Pantetheine

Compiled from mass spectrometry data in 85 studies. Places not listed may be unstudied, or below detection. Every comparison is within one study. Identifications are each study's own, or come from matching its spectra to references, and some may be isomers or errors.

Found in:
liver (Mus musculus) [12 studies]
feces (Mus musculus) [6 studies]
feces (Homo sapiens) [3 studies]
gastrocnemius muscle (Mus musculus) [2 studies]
cecal contents (Mus musculus) [2 studies]
brain (Mus musculus) [2 studies]
cultured cells (Saccharomyces cerevisiae) [2 studies]
cultured cells (Salmonella enterica) [2 studies]
cultured cells (Acidithiobacillus ferrooxidans) [1 study]
mycelium (Aspergillus fumigatus) [1 study]
polyp (Aurelia coerulea) [1 study]
polyp (Aurelia coerulea with Bacillus paramycoides) [1 study]
cultured cells (Bacillus siamensis) [1 study]
cultured cells (Bacteria) [1 study]
liver (Bos grunniens) [1 study]
CHO cells (Cricetulus griseus) [1 study]
intestine (Ctenopharyngodon idella) [1 study]
intestinal contents (Cyprinus carpio) [1 study]
head (Drosophila melanogaster) [1 study]
cultured cells (Escherichia coli) [1 study]
mycelium (Fusarium oxysporum) [1 study]
cultured cells (Hannaella zeae) [1 study]
NCI-H28 cells (Homo sapiens) [1 study]
HCT116 cells (Homo sapiens) [1 study]
colostrum (Homo sapiens) [1 study]
HEK293 cells (Homo sapiens) [1 study]
left atrial appendage (Homo sapiens) [1 study]
AGS cells (Homo sapiens with Helicobacter pylori) [1 study]
AGS cells (Homo sapiens with Helicobacter pylori with Latilactobacillus sakei) [1 study]
AGS cells (Homo sapiens) [1 study]
Ramos cells (Homo sapiens) [1 study]
PC-3M cells (Homo sapiens) [1 study]
patient-derived xenograft tumor (Homo sapiens with Mus musculus) [1 study]
MCF-7 cells (Homo sapiens) [1 study]
MDA-MB-231 cells (Homo sapiens) [1 study]
glioblastoma xenograft (Homo sapiens with Mus musculus) [1 study]
Panc 10.05 cells (Homo sapiens) [1 study]
ISE6 cells (Ixodes scapularis) [1 study]
ISE6 cells (Ixodes scapularis with Anaplasma phagocytophilum) [1 study]
ISE6 cells (Ixodes scapularis with Borrelia burgdorferi) [1 study]
ISE6 cells (Ixodes scapularis with Rickettsia buchneri) [1 study]
cultured cells (Klebsiella pneumoniae) [1 study]
cultured cells (Komagataella phaffii) [1 study]
forewing (Lycorma delicatula) [1 study]
chondrocytes (Mus musculus) [1 study]
duodenal contents (Mus musculus) [1 study]
jejunal contents (Mus musculus) [1 study]
ileal contents (Mus musculus) [1 study]
colon contents (Mus musculus) [1 study]
heart (Mus musculus) [1 study]
oral squamous cell carcinoma (Mus musculus) [1 study]
colon (Mus musculus) [1 study]
lung (Mus musculus) [1 study]
NIH-3T3 cells (Mus musculus) [1 study]
epididymal white adipose tissue (Mus musculus) [1 study]
skeletal muscle (Mus musculus) [1 study]
visceral white adipose tissue (Mus musculus) [1 study]
embryonic stem cells (Mus musculus) [1 study]
prostate (Mus musculus) [1 study]
quadriceps muscle (Mus musculus) [1 study]
embryonic fibroblasts (Mus musculus) [1 study]
striatum (Mus musculus) [1 study]
testis (Mus musculus) [1 study]
longissimus dorsi muscle (Oryctolagus cuniculus) [1 study]
cultured cells (Pasteurella multocida) [1 study]
cultured cells (Pseudomonas umsongensis) [1 study]
liver (Rattus norvegicus) [1 study]
cecal content (Rattus norvegicus) [1 study]
esophagus (Rattus norvegicus) [1 study]
liver (Silurus meridionalis) [1 study]
cultured cells (Staphylococcus aureus) [1 study]
cultured cells (Streptomyces virginiae) [1 study]
heart (Sus scrofa) [1 study]
mycelium (Verticillium dahliae) [1 study]
cultured cells (Yarrowia lipolytica) [1 study]
anammox biofilm (microbial community) [1 study]

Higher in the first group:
pvdA deletion vs wild type, both grown with 2.0 mg/L cadmium [cells of Pseudomonas umsongensis strain CR14]: 2.1× (n=6)
saline-alkali stress (pH 8.5, 0.5% NaCl) vs normal medium [colonies of Bacillus siamensis BT-9-1 grown on YM agar]: 7.4× (n=3)
Sphingomonas paucimobilis-conditioned vs uninoculated LB medium [LB broth culture supernatant for Sphingomonas paucimobilis]: 2.2× (n=3)

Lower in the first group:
broth after Fusobacterium mortiferum growth vs uninoculated broth [brain heart infusion broth culture medium of Fusobacterium mortiferum ATCC 25557]: 2.2× (n=4)
confrontation culture with fungal pathogen vs KH13 grown alone [mycelium of Streptomyces strain KH13 (Streptomyces virginiae) scraped from CPDA plates]: 4.3× (n=3)
30% alcohol (8 weeks) vs no alcohol [duodenal contents of male C57BL/6 mice]: 14× (n=6)
antibiotic treatment vs untreated [feces of female C57BL/6J mice]: 12× (n=8)
tetracycline vs saline [liver of male ICR mice]: 3.4× (n=7)
high-fat high-sucrose diet vs low-fat low-sucrose diet [liver of C57BL/6 mice]: 2× (n=8)
KMT9α siRNA knockdown vs control siRNA (72 h) [human PC-3M prostate cancer cells]: 10× (n=6)
co-culture with Bacillus SG15 vs seawater, 32 days [polyps of the moon jellyfish Aurelia coerulea]: 3.5× (n=6)